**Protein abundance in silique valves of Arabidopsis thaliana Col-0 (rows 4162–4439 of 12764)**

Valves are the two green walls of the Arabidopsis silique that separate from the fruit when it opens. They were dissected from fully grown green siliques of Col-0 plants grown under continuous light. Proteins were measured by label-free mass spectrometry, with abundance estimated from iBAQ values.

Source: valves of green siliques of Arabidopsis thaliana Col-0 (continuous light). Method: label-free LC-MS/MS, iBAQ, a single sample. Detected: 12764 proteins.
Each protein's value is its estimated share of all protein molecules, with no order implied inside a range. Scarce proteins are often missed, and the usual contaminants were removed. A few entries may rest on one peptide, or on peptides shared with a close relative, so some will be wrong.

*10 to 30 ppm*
5-formyltetrahydrofolate cyclo-ligase, mitochondrial (5FCL); Protein ACTIVITY OF BC1 COMPLEX KINASE 8, chloroplastic (ABC1K8); ABC transporter B family member 20 (ABCB20); Calcium-transporting ATPase 2, plasma membrane-type (ACA2); Protein argonaute 4 (AGO4); Alanine--glyoxylate aminotransferase 2 homolog 2, mitochondrial (AGT3); AT-hook motif nuclear-localized protein 10 (AHL10); AT-hook motif nuclear-localized protein 13 (AHL13); AT-hook motif nuclear-localized protein 14 (AHL14); PHD finger protein ALFIN-LIKE 1 (AL1); PHD finger protein ALFIN-LIKE 7 (AL7); AP-5 complex subunit mu (AP5M); Glucose-1-phosphate adenylyltransferase large subunit 2, chloroplastic (APL2); 5'-adenylylsulfate reductase 3, chloroplastic (APR3); Apyrase 1 (APY1); Probable arabinosyltransferase ARAD1 (ARAD1); Anthranilate synthase alpha subunit 1, chloroplastic (ASA1); Uncharacterized protein At1g02080 (At1g02080); Hexokinase-1 protein (At1g05205); Zinc finger CCCH domain-containing protein 4 (At1g07360); Uncharacterized protein At1g07990 (At1g07990); TRAF-type domain-containing protein (At1g09920); Pre-mRNA-processing factor 17 (At1g10580); Regulator of chromosome condensation (RCC1) family protein (At1g19880); (thale cress) hypothetical protein (At1g21500).
endo-polygalacturonase (At1g23460); (thale cress) hypothetical protein (At1g24610); Probable inactive receptor kinase At1g27190 (At1g27190); Ubiquitin-fold modifier-conjugating enzyme 1 (At1g27530); Tyrosine--tRNA ligase 2, cytoplasmic (At1g28350); Probable polyamine transporter At1g31820 (At1g31820); Probable methyltransferase PMT20 (At1g31850); AT1G34220; Calcium-dependent lipid-binding family protein (At1g48090); Probable LRR receptor-like serine/threonine-protein kinase At1g53430 (At1g53430); Probable aldo-keto reductase 5 (At1g60730); Putative transferase At1g60990, chloroplastic (At1g60990); Uncharacterized protein (At1g63610); AT1G64430 protein (At1g64430); Uncharacterized protein At1g65710 (At1g65710); At1g69520/F10D13_17 (At1g69523); Probable 3-hydroxyisobutyrate dehydrogenase-like 2, mitochondrial (At1g71170); Eukaryotic translation initiation factor 2A (At1g73180); Alpha/beta-Hydrolases superfamily protein (At1g74640); Aspartic proteinase Asp1 (At1g77480); Carbohydrate-binding X8 domain superfamily protein (At1g78520); At1g80930/F23A5_23 (At1g80930); NHL domain-containing protein (At2g01410); Expressed protein (At2g14835); MsrB domain-containing protein (At2g17705).
Expressed protein (At2g17972); Tropinone reductase homolog At2g29370 (At2g29370); Uncharacterized protein At2g30880 (At2g30880); Putative GTP-binding protein (At2g31060); (thale cress) hypothetical protein (At2g34560); Serine aminopeptidase S33 domain-containing protein (At2g39400); Uncharacterized protein At2g42710 (At2g42710); Calcium/calcium/calmodulin-dependent Serine/Threonine-kinase (At2g47010); Probable receptor-like protein kinase At2g47060 (At2g47060); Calcium-dependent phosphotriesterase superfamily protein (At2g47370); Ribosome-recycling factor, chloroplastic (At3g01800); Diphthine--ammonia ligase (At3g04480); Zinc finger CCCH domain-containing protein 34 (At3g06410); Histidine-tRNA ligase (At3g10250); (thale cress) hypothetical protein (At3g13845); Coatomer subunit beta'-3 (At3g15980); AT3g17900/MEB5_12 (At3g17900); RRM domain-containing protein (At3g21215); Cysteine/Histidine-rich C1 domain family protein (At3g27500); AT3G42850; Hydrolase family protein / HAD-superfamily protein (At3g45740); E3 UFM1-protein ligase 1 homolog (At3g46220); Phosphoglycerate mutase-like protein 4 (At3g50520); (thale cress) hypothetical protein (At3g51510); Nicastrin (At3g52640/At3g52650).
Uncharacterized protein (At3g53560); (thale cress) hypothetical protein (At3g55290); Glutaredoxin-like protein (At4g08280); AT4G08310 protein (At4g08310); Molybdopterin synthase sulfur carrier subunit (At4g10100); (thale cress) hypothetical protein (At4g10280); NAD(P)-binding Rossmann-fold superfamily protein (At4g11410); Mitochondrial substrate carrier family protein (At4g11440); BLOC-1-related complex subunit 6 C-terminal helix domain-containing protein (At4g23330); MACPF domain-containing protein At4g24290 (At4g24290); DUF1997 family protein, putative (DUF1997) (At4g31115); (thale cress) hypothetical protein (At4g31130); Coatomer subunit beta-2 (At4g31490); Cytochrome P450 like protein (At4g37330); HXXXD-type acyl-transferase family protein (At5g02890); PH domain-containing protein (At5g05710); Regulator of chromosome condensation (RCC1) family protein (At5g11580); SWI/SNF complex component SNF12 homolog (At5g14170); AT5G14540 protein (At5g14540); 3-oxo-5-alpha-steroid 4-dehydrogenase family protein (At5g16010); HXXXD-type acyl-transferase family protein (At5g16410); Anamorsin homolog (At5g18400); Alpha/beta-Hydrolases superfamily protein (At5g19630); (thale cress) hypothetical protein (At5g23535); Probable protein phosphatase 2C 71 (At5g24940).
ENHANCED DISEASE RESISTANCE protein (DUF1336) (At5g35180); Carboxypeptidase (At5g38060); Uncharacterized protein (At5g39080); AT5G39520; RNA ligase/cyclic nucleotide phosphodiesterase family protein (At5g40190); BRISC and BRCA1-A complex member 2 (At5g42470); AT5G43100; Probably inactive leucine-rich repeat receptor-like protein kinase At5g48380 (At5g48380); Fe2OG dioxygenase domain-containing protein (At5g51880); WEB family protein At5g55860 (At5g55860); Glucan endo-1,3-beta-glucosidase 13 (At5g56590); Zinc finger CCCH domain-containing protein 64 (At5g56900); Phosphoesterase (At5g58200); AT5G58740; AT5G59840; X8 domain-containing protein (At5g63240); Nuclear protein-like (At5g64270); Uncharacterized protein At5g65950 (At5g65950); Autophagy-related protein 16 (ATG16); Bifunctional nuclease 1 (BBD1); BEACH domain-containing protein C2 (BCHC2); Auxin transport protein BIG (BIG); BEL1-like homeodomain protein 1 (BLH1); Protein BOLA1, chloroplastic (BOLA1); Serine/threonine-protein kinase BSK2 (BSK2).
Callose synthase 2 (CALS2); Protein CASP (CASP); Very-long-chain aldehyde decarbonylase CER3 (CER3); CLP protease regulatory subunit CLPX1, mitochondrial (CLPX1); Probable calcium-binding protein CML41 (CML41); Dephospho-CoA kinase (COAE); Cytochrome c oxidase subunit 6b-3 (COX6B-3); Calcium-dependent protein kinase 13 (CPK13); Calcium-dependent protein kinase 8 (CPK8); Putative cysteine-rich receptor-like protein kinase 9 (CRK9); COP9 signalosome complex subunit 2 (CSN2); Beta-fructofuranosidase, insoluble isoenzyme CWINV1 (CWINV1); Peptidyl-prolyl cis-trans isomerase CYP21-1 (CYP21-1); Cytochrome P450 71B11 (CYP71B11); Cytochrome P450 89A2 (CYP89A2); 4-hydroxy-tetrahydrodipicolinate reductase 2, chloroplastic (DAPB2); Lariat debranching enzyme (DBR1); Derlin-2.1 (DER2.1); Derlin-2.2 (DER2.2); Diacylglycerol kinase 5 (DGK5); Eukaryotic translation initiation factor 2 subunit alpha (EIF2A); EMB2769; Endonuclease 3 (ENDO3); Expansin-A13 (EXPA13); Naringenin,2-oxoglutarate 3-dioxygenase (F3H).
Fatty-acid-binding protein 3, chloroplastic (FAP3); Flavin mononucleotide hydrolase 1, chloroplatic (FHY1); Peptidyl-prolyl cis-trans isomerase FKBP20-1 (FKBP20-1); Dihydroneopterin aldolase 2 (FOLB2); Protein FAR1-RELATED SEQUENCE 8 (FRS8); Superoxide dismutase [Fe] 3, chloroplastic (FSD3); Ferredoxin-thioredoxin reductase subunit A1, chloroplastic (FTRA1); Phytochrome-associated serine/threonine-protein phosphatase 1 (FYPP1); Probable transmembrane GTPase FZO-like, chloroplastic (FZL); Gibberellin-regulated protein 14 (GASA14); Hexosyltransferase GAUT11 (GAUT11); Glutathione hydrolase 1 (GGT1); GRF1-interacting factor 2 (GIF2); Glycosylinositol phosphorylceramide mannosyl transferase 1 (GMT1); Glucosamine 6-phosphate N-acetyltransferase (GNA1); Probable glutathione peroxidase 3, mitochondrial (GPX3); Fe-S cluster assembly factor HCF101, chloroplastic (HCF101); Histone deacetylase 5 (HDA5); Inositol phosphorylceramide glucuronosyltransferase 1 (IPUT1); Jasmonoyl--L-amino acid synthetase JAR1 (JAR1); K(+) efflux antiporter 2, chloroplastic (KEA2); Vacuole membrane protein KMS1 (KMS1); Protein LIKE COV 1 (LCV1); Light-harvesting complex-like protein 3 isotype 2, chloroplastic (LIL3.2); Protein LATERAL ROOT PRIMORDIUM 1 (LRP1).
MDIS1-interacting receptor like kinase 2 (MIK2); Mitochondrial Rho GTPase 2 (MIRO2); Mitogen-activated protein kinase kinase 1 (MKK1); Mitogen-activated protein kinase 12 (MPK12); WD-40 repeat-containing protein MSI2 (MSI2); Protein MANNAN SYNTHESIS-RELATED 2 (MSR2); NAD kinase 2, chloroplastic (NADK2); NADH kinase (NADK3); Nucleobase-ascorbate transporter 5 (NAT5); External alternative NAD(P)H-ubiquinone oxidoreductase B1, mitochondrial (NDB1); Nuclear transcription factor Y subunit C-1 (NFYC1); Probable nucleolar protein 5-2 (NOP5-2); Protein NRT1/ PTR FAMILY 4.7 (NPF4.7); Novel plant SNARE 12 (NPSN12); Metal transporter Nramp3 (NRAMP3); DNA-directed RNA polymerase II subunit RPB1 (NRPB1); Nuclear-pore anchor (NUA); Nucleolin 2 (NUCL2); Nudix hydrolase 20, chloroplastic (NUDT20); Outer envelope pore protein 21B, chloroplastic (OEP21B); Oligopeptide transporter 4 (OPT4); Protein OS-9 homolog (OS9); Hyperosmolality-gated Ca2+ permeable channel 1.1 (OSCA1); Hyperosmolality-gated Ca2+ permeable channel 2.4 (OSCA2.4); Probable prolyl 4-hydroxylase 3 (P4H3).
Purple acid phosphatase 22 (PAP22); Peptidyl-prolyl cis-trans isomerase PASTICCINO1 (PAS1); Very-long-chain (3R)-3-hydroxyacyl-CoA dehydratase PASTICCINO 2 (PAS2); Peptide deformylase 1A, chloroplastic/mitochondrial (PDF1A); Pterin-4-alpha-carbinolamine dehydratase 2, mitochondrial (PDL2); Peroxisomal membrane protein 11C (PEX11C); ATP-dependent 6-phosphofructokinase 7 (PFK7); CDP-diacylglycerol--glycerol-3-phosphate 3-phosphatidyltransferase 1, chloroplastic/mitochondrial (PGPS1); Phosphatidylinositol 4-kinase alpha 1 (PI4KA1); Phospholipase A2-alpha (PLA2-ALPHA); Photosynthetic NDH subunit of subcomplex B 3, chloroplastic (PNSB3); Serine/threonine-protein phosphatase 7 (PP7); Peptide chain release factor PrfB1, chloroplastic (PRFB1); Proline-rich protein 2 (PRP2); Phosphoribosylglycinamide formyltransferase, chloroplastic (PUR3); Plant UBX domain-containing protein 5 (PUX5); Ras-related protein RABA1d (RABA1D); Ras-related protein RABD2a (RABD2A); Rubisco accumulation factor 1.2, chloroplastic (RAF1.2); Cysteine and histidine-rich domain-containing protein RAR1 (RAR1); Geranylgeranyl transferase type-2 subunit alpha 1 (RGTA1); Large ribosomal subunit protein uL22z (RPL17A); Large ribosomal subunit protein eL24z (RPL24A); Large ribosomal subunit protein uL29w (RPL35D); 26S proteasome regulatory subunit RPN13 (RPN13).
Large ribosomal subunit protein P1y (RPP1C); Small ribosomal subunit protein uS17y (RPS11B); Small ribosomal subunit protein uS12cz/uS12cy (rps12-A); Small ribosomal subunit protein eS26x (RPS26C); Arabinosyltransferase RRA3 (RRA3); Serine acetyltransferase 5 (SAT5); Subtilisin-like protease SBT2.2 (SBT2.2); Subtilisin-like protease SBT4.15 (SBT4.15); Serine carboxypeptidase-like 10 (SCPL10); Protein SEH1 (SEH1); SH3 domain-containing protein 3 (SH3P3); Monocopper oxidase-like protein SKS1 (SKS1); Structural maintenance of chromosomes protein 1 (SMC1); Small nuclear ribonucleoprotein SmD3a (SMD3A); SNAP25 homologous protein SNAP33 (SNAP33); Signal peptide peptidase-like 3 (SPPL3); Transcription elongation factor SPT6 homolog (SPT6); Sulfoquinovosyl transferase SQD2 (SQD2); Protein STRUBBELIG-RECEPTOR FAMILY 6 (SRF6); Sulfiredoxin, chloroplastic/mitochondrial (SRX); Probable starch synthase 4, chloroplastic/amyloplastic (SS4); Protein STABILIZED1 (STA1); Sugar transporter ERD6-like 2 (SUGTL3); Sucrose synthase 4 (SUS4); Transcription initiation factor TFIID subunit 15b (TAF15B).
Tubulin-folding cofactor B (TFCB); Phosphomethylpyrimidine synthase, chloroplastic (THIC); Receptor-like kinase TMK3 (TMK3); Transmembrane 9 superfamily member 4 (TMN4); Tobamovirus multiplication protein 2A (TOM2A); Topless-related protein 2 (TPR2); Tryptophan synthase beta chain 1, chloroplastic (TSB1); Triphosphate tunnel metalloenzyme 3 (TTM3); Tubulin beta-7 chain (TUBB7); U1 small nuclear ribonucleoprotein A (U1A); Splicing factor U2af small subunit B (U2AF35B); U2 small nuclear ribonucleoprotein B'' (U2B''); Ubiquitin-activating enzyme E1 2 (UBA2); Ubiquitin-conjugating enzyme E2 32 (UBC32); Oligouridylate-binding protein 1B (UBP1B); UDP-glycosyltransferase 85A1 (UGT85A1); UDP-glycosyltransferase 85A2 (UGT85A2); Flavonol 7-O-rhamnosyltransferase (UGT89C1); Uridine nucleosidase 1 (URH1); Vesicle-associated membrane protein 727 (VAMP727); Vacuolar protein sorting-associated protein 32 homolog 1 (VPS32.1); Vacuolar protein sorting-associated protein 35A (VPS35A); Vacuolar protein sorting-associated protein 35B (VPS35B); Vacuolar protein sorting-associated protein 35C (VPS35C); Vacuolar sorting protein 39 (VPS39).
Protein XAP5 CIRCADIAN TIMEKEEPER (XCT); Xyloglucan 6-xylosyltransferase 2 (XXT2); Protein YCF54, chloroplastic (YCF54).